Polar metabolites of whole zebrafish larvae 24 h after hindbrain infection with Streptococcus pneumoniae D39V (GC-MS)

Zebrafish embryos were injected into the hindbrain ventricle at 2 days post-fertilisation with Streptococcus pneumoniae D39V to model pneumococcal meningitis. Twenty-four hours later, larvae were pooled and homogenised. The aqueous phase of a chloroform–methanol–water extraction was derivatised (methoximation and silylation) and analysed by GC-MS. In meningitis, pneumococci grow in a nutrient-poor environment and consume host sugars; low glucose in cerebrospinal fluid is a clinical hallmark.

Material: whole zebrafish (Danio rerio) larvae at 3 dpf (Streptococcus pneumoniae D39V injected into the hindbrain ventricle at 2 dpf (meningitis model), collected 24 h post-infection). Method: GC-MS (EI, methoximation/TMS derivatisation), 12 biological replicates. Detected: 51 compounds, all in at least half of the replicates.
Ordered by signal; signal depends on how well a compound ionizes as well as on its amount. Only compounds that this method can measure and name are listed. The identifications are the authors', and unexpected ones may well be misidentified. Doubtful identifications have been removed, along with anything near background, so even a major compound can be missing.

| compound | found in |
| --- | --- |
| 3-Hydroxybutyric acid | 8/12 |
| Phosphate | 12/12 |
| Tyrosine | 12/12 |
| Pyroglutamic acid | 12/12 |
| Phenylalanine | 12/12 |
| Glycine | 12/12 |
| Alanine | 12/12 |
| Valine | 12/12 |
| MG 16:0 | 12/12 |
| Isoleucine | 12/12 |
| MG 18:0 | 12/12 |
| Proline | 12/12 |
| Serine | 12/12 |
| Glutamic acid | 12/12 |
| Citric acid | 12/12 |
| Tryptophan | 12/12 |
| Glucose | 12/12 |
| Methionine | 12/12 |
| GABA | 12/12 |
| Aspartic acid | 12/12 |
| Threonine | 12/12 |
| Stearic acid | 12/12 |
| Palmitic acid | 12/12 |
| Hypoxanthine | 12/12 |
| Malic acid | 12/12 |
| Lysine | 12/12 |
| Phosphoethanolamine | 12/12 |
| Putrescine | 12/12 |
| Inosine | 12/12 |
| Glycerol 3-phosphate | 12/12 |
| Taurine | 8/12 |
| myo-Inositol | 12/12 |
| Guanine | 12/12 |
| Sedoheptulose 7-phosphate | 12/12 |
| Pantothenic acid | 12/12 |
| Oleic acid | 12/12 |
| Fructose | 12/12 |
| Fructose 6-phosphate | 12/12 |
| Uridine | 12/12 |
| 2-Phosphoglyceric acid | 12/12 |
| 3-Aminoisobutyric acid | 12/12 |
| Glucose 6-phosphate | 12/12 |
| Ornithine | 12/12 |
| Ribose | 12/12 |
| Uracil | 12/12 |
| Cholesterol | 12/12 |
| AMP | 12/12 |
| Nicotinic acid | 12/12 |
| Pyrophosphate | 12/12 |
| beta-Alanine | 12/12 |
| Asparagine | 8/12 |

Free amino acids, phosphate and 3-hydroxybutyrate lead the list, and glucose is detected at a moderate level. The extract comes from whole infected larvae, so it mixes host tissue with bacterial material. Pyroglutamic acid can partly arise from glutamine and glutamate during derivatisation.